Title: Fecal metabolites of sham-exposed male C57BL/6 mice (negative-mode LC-MS)

Feces were collected from adult male C57BL/6 mice that had been held in small plexiglass restrainers for one hour a day over three weeks without a radiofrequency field switched on. They are the control group in a study of 4.9 GHz exposure, a 5G frequency band. Metabolites were extracted in cold methanol and profiled by untargeted reverse-phase LC-MS in negative ion mode.

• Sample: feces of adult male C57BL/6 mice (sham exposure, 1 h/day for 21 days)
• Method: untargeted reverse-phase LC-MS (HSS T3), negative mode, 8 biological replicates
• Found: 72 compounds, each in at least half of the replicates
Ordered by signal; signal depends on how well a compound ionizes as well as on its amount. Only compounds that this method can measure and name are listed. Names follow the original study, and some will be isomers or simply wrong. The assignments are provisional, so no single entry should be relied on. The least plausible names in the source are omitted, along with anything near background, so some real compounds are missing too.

alpha-Muricholic acid; Cholic acid; LPE 15:0; LPE 16:0; LPC 16:0; Dihydrocaffeic acid; Uridine; 3-(3-Hydroxyphenyl)propanoic acid; LPE 18:1; myo-Inositol; LPC 18:2; LPE 18:2; 12-Ketodeoxycholic acid; LPC 18:1; Glutamic acid; Inosine; Xanthine; 12,13-DiHOME; Mesobilirubinogen; Malic acid; Deoxyinosine; N-Acetylneuraminic acid.
Hypoxanthine; Equol sulfate; Deoxycholic acid; dTMP; Deoxyguanosine; Fucose; Riboflavin; N-Acetylmethionine; Glucuronic acid; Uric acid; Bilirubin; Suberic acid; Taurine; Indolelactic acid; N-Acetylalanine; Xanthosine; N-Acetylvaline; Glutaric acid; N-Acetylleucine; N-Acetylphenylalanine; Enterodiol; dAMP.
Glyceric acid; Glu-Val; Glu-Ala; Aspartic acid; Tyrosine; Adenine; Indoxyl sulfate; N-Acetylglutamine; N-Acetyltyrosine; AMP; UMP; Tryptophan; dCMP; Deoxycytidine; Imidazolepropionic acid; Saccharopine; N-Acetylproline; 3,4-Dihydroxyphenylacetic acid; Ala-Ala; Guanine; Hydroxyproline; 5-Hydroxytryptophan.
Arginine; Allantoin; Serine; Adipic acid; Xanthurenic acid; 4-Hydroxycinnamic acid.

Bile acids and lysophospholipids lead the list, including alpha-muricholic acid, a bile acid made mainly by mice, alongside cholic and deoxycholic acids. Phenolic acids such as dihydrocaffeic acid and 3-(3-hydroxyphenyl)propanoic acid, and mesobilirubinogen, are typical products of gut bacteria acting on dietary polyphenols and bilirubin. Signal intensity in untargeted LC-MS depends on how well each compound ionizes, so ranks across different compound classes are only approximate.